Lipids identified in blood plasma of Kenyan children with Plasmodium falciparum malaria

Blood plasma was collected from children in Kilifi, Kenya, who were admitted to hospital with severe malaria or seen as outpatients with uncomplicated malaria. Lipids were separated by hydrophilic interaction chromatography, which groups them by head-group class, and detected by high-resolution Orbitrap mass spectrometry in positive ion mode. Plasma lysophosphatidylcholine (LPC) is formed from phosphatidylcholine by enzymes such as phospholipase A2 and lecithin–cholesterol acyltransferase. It is of interest because malaria parasites take it up to build membranes, and falling levels can push them towards forming the sexual gametocytes that transmit to mosquitoes.

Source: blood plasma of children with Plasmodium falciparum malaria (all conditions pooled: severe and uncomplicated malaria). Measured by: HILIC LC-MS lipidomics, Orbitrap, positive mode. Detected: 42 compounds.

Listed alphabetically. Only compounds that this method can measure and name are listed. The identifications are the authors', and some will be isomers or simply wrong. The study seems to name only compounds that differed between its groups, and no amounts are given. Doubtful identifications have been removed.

- CAR 10:0
- CAR 10:1
- CAR 12:0
- CAR 14:2
- CAR 6:0
- CAR 8:0
- LPC 14:0
- LPC 15:0
- LPC 16:0
- LPC 16:1
- LPC 17:0
- LPC 18:0
- LPC 18:1
- LPC 18:2
- LPC 20:4
- LPC 22:4
- LPC 22:5
- LPC 22:6
- LPC O-16:0
- LPC O-16:1
- LPC O-18:0
- LPC O-18:1
- LPE 16:0
- PC 32:0
- PC 32:1
- PC 33:2
- PC 34:2
- PC 34:3
- PC 35:2
- PC 36:3
- PC 36:4
- PC 38:6
- PC 40:6
- PC P-38:5
- PC P-38:6
- PC P-40:6
- PE 36:2
- PE 38:4
- PE 40:6
- SM 18:2;O2/22:1
- SM 36:2;O2
- SM 38:2;O2

The identified species fall into a few phospholipid classes (lysophosphatidylcholines including ether-linked forms, a lysophosphatidylethanolamine, phosphatidylcholines including plasmalogens, phosphatidylethanolamines and sphingomyelins), along with medium- and long-chain acylcarnitines. Identities rest on accurate mass and retention time, and most diacyl species are given only as summed chain length and double bonds. Only features significantly associated with host inflammatory markers were taken forward for identification, so the list should not be read as a complete plasma lipidome.